**DG 16:1_22:6**

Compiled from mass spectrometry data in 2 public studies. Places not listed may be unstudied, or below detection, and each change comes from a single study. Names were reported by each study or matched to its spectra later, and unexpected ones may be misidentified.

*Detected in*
* EO771 cells (Mus musculus)	1 study
* blubber (Tursiops truncatus)	1 study

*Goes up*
* palmitoleic acid (5 µM, 2 days) vs DMSO — mouse EO771 breast cancer cells — 2× (n=3)